# Metabolite differences between placenta and pericarp of ripe yellow pepper (Capsicum annuum) fruit

The placenta is the spongy tissue inside the pepper fruit that bears the seeds and makes capsaicinoids, the compounds behind chili heat. The pericarp is the fleshy outer wall. Both were dissected from the same fully yellow ripe fruits and compared by untargeted reverse-phase UPLC-QTOF mass spectrometry in negative ion mode.

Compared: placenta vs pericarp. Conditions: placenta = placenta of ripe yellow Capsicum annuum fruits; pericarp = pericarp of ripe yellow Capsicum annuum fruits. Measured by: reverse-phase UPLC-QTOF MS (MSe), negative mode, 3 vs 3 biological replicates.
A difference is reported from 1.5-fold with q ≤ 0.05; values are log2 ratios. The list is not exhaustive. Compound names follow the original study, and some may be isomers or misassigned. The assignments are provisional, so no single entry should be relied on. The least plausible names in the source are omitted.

Of 38 compounds compared, 13 were higher and 12 lower in “placenta” than in “pericarp”.

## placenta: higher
  Traumatic acid — +4.7, 3/3 agree
  Tryptophan — +2.9, 3/3 agree
  Capsaicin — +2.8, 3/3 agree
  9-HODE — +2.4, 3/3 agree
  9,12,13-TriHOME — +2.2, 3/3 agree
  Ferulic acid — +2.0, 3/3 agree
  Tyrosine — +2.0, 3/3 agree
  Guanosine — +1.5, 3/3 agree
  LPC 18:2 — +1.5, 3/3 agree
  12,13-DiHOME — +1.1, 3/3 agree
  Glyceric acid — +0.8, 3/3 agree
  LPC 18:0 — +0.7, 3/3 agree
  Malic acid — +0.6, 3/3 agree

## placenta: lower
  Astragalin — -4.4, 3/3 agree
  Ala-Glu — -2.6, 3/3 agree
  UDP-galactose — -2.4, 3/3 agree
  Mannose 6-phosphate — -2.0, 3/3 agree
  Quinic acid — -1.5, 3/3 agree
  UMP — -1.2, 3/3 agree
  Abscisic acid glucose ester — -1.2, 3/3 agree
  Threonine — -1.2, 3/3 agree
  LPG 16:0 — -1.1, 3/3 agree
  IMP — -0.8, 3/3 agree
  Phe-Tyr — -0.7, 3/3 agree
  Palmitic acid — -0.7, 3/3 agree

Capsaicin is 7.1-fold higher in the placenta, consistent with its role as the site of capsaicinoid synthesis. Tryptophan, tyrosine and oxidized fatty acids are also higher there, while the pericarp carries more astragalin, UDP-galactose and quinic acid. Much of this contrast sets the pericarp apart from all the other fruit parts, so it is not specific to the placenta.